**Phospholipids and ceramides in human saliva at rest (negative-ion LC-MS)**

Saliva was collected from young male wildland firefighters before a 45-minute strenuous hike. Participants rinsed their mouths with water and let saliva drip into a tube without spitting. Lipids were extracted with chloroform and methanol and analysed by reverse-phase LC-MS/MS in negative-ion mode. Whole saliva contains shed oral epithelial cells and oral bacteria as well as glandular secretions.

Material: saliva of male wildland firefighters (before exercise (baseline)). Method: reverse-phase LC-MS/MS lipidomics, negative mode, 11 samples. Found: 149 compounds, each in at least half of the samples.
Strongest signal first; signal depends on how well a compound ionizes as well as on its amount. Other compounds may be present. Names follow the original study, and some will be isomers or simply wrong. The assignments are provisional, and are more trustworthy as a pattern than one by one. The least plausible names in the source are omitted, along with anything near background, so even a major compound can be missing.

PE P-16:0/18:1
PE P-16:0/18:2
PE P-16:0/20:4
PE 18:0_18:1
PE 16:0_16:1
PE P-18:0/18:2
PE 16:0_18:1
PE P-18:0/18:1
PE P-18:0/20:4
Cer 18:1;O2/16:0
PE P-16:0/16:1
PE 16:0_18:2
PE 18:0_18:2
Cer 18:1;O2/24:0
Cer 18:0;O2/24:0
PE P-18:1/18:1
PE 16:1_18:1
Cer 18:1;O2/26:0
Cer 18:0;O2/16:0
Cer 18:0;O2/26:0
LPE P-18:0
LPE 18:0
PE P-16:0/17:1
PE P-18:1/18:2
LPE P-16:0
PS 18:0_18:1
PE O-16:0/18:1
PE 18:1_18:1
PE P-16:0/20:3
PG 16:0_18:1
PE P-16:0/22:5 or PE P-18:1/20:4
LPE 16:0
Cer 18:1;O2/22:0
PE 15:0_16:0
PE P-16:0/22:4
Cer 18:1;O2/24:1
Cer 18:0;O2/22:0
PE P-16:0/22:6
PI 18:0_20:4
Cer 18:1;O2/18:0
LPE 18:1
PE 15:0_15:0
PE 18:1_18:2
PE 18:0_20:4
PE 15:0_15:0 or PE 14:0_16:0
Cer 18:0;O2/18:0
PE P-18:0/20:3
PG 16:0_16:0
PE 15:0_18:2 or PE 16:1_17:1
PI 16:1_18:0 or PI 16:0_18:1
PI 18:0_18:2
Cer 18:1;O2/25:0
Cer 18:0;O2/20:0
PE P-16:0/16:0
PI 18:0_18:1
PE O-18:0/18:1
Cer 18:1;O2/20:0
PE 16:0_20:4
LPG 16:0
PS 18:1_18:1 or PS 18:0_18:2
Cer 20:0;O2/26:0
PE P-18:0/22:6
PS 16:0_18:1 or PS 16:1_18:0
PE 16:0_16:0
PG 15:0_16:0
PE P-18:0/22:4
PG 14:0_18:1 or PG 16:0_16:1
PE P-16:0/20:5
PE 15:0_16:0 or PE 14:0_17:0
PE P-20:0/18:2
PI 18:0_20:3
PE P-18:0/22:5 or PE P-20:1/20:4
PE 17:0_18:2 or PE 17:1_18:1
PE P-18:1_20:4
PE P-16:0/22:5 or PE P-18:0/20:5
PG 14:0_16:0
PI 16:0_18:2
PG 16:0_18:2
PE P-20:0/18:1
Cer 18:1;O2/26:1
Cer 18:1;O2/14:0
PE P-20:0/20:4
LPE 18:2
PE 18:0_20:3
PE 15:0_17:0
PE 14:0_16:1
Cer 18:1;O2/17:0
PE P-16:0/14:0
PE 17:0_18:1
PE 14:0_15:0
LPG 18:1
PG 18:1_18:1
PE 14:0_14:0 or PE 12:0_16:0
PE 17:0_18:2
PI 16:0_16:1 or PI 14:0_18:1
PE 16:0_18:0
LPI 18:0
LPE P-20:0
PE 14:0_18:2 or PE 16:1_16:1
PE 16:1_16:1
PI 18:0_20:2
LPE 20:4
LPE 15:0
PG 18:1_18:2
PI 16:0_16:0
LPE 17:0
PE 16:1_18:2
PE 18:0_20:2 or PE 18:1_20:1
PI 16:0_18:0
PE 18:2_18:2
PI 18:1_18:1
PG 18:0_18:2
Cer 18:0;O2/14:0
PE O-16:0/22:6
PE 16:0_18:3
PI 18:1_18:2
PE P-18:1/22:6
PG 16:1_18:1
PG 16:0_17:0
LPG 18:0
PG 15:0_15:0 or PG 14:0_16:0
PS 16:1_18:1 or PS 16:0_18:2
PG 18:2_18:2
PG 14:0_16:1
PG 15:0_15:0
PI 18:0_22:4
PG 16:1_18:2
PS 16:0_16:1
PG 14:0_15:0
PG 12:0_16:0 or PG 14:0_14:0
PI 16:1_18:1
PI 16:0_20:4
PS 18:0_20:4
PI 16:0_20:3 or PI 18:0_18:3
PI 16:1_17:0
LPS 18:0
LPE 14:0
PI 17:0_18:2
PI 18:2_18:2
LPG 18:2
PG 15:0_18:2
PI 18:1_20:4
PI 16:1_18:2
LPI 18:1
LPI 16:0
LPE 20:0
LPI 20:4
PS 16:1_16:1
PI 16:0_18:3

Ethanolamine plasmalogens, led by PE P-16:0/18:1, dominate the list. Ceramides, including many dihydroceramides (18:0;O2 backbones) with 16:0, 24:0 and 26:0 chains, are prominent and fit a contribution from shed epithelial cells. Phosphatidylglycerols and odd-chain species such as PE 15:0_15:0 are detected and may partly come from oral bacteria.